2-Formamido-N1-(5-phosphoribosyl)acetamidine

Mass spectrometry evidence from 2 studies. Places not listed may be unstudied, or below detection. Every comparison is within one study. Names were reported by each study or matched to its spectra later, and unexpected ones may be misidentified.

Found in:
cultured cells (Escherichia coli) | 2 studies

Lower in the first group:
Escherichia coli K-12 cells grown in shake flasks; stationary phase (1 d) vs exponential phase, on glucose: 1.7× (n=3)
Escherichia coli K-12 cells grown in shake flasks; stationary phase (3 d) vs exponential phase, on glucose: 2.4× (n=3)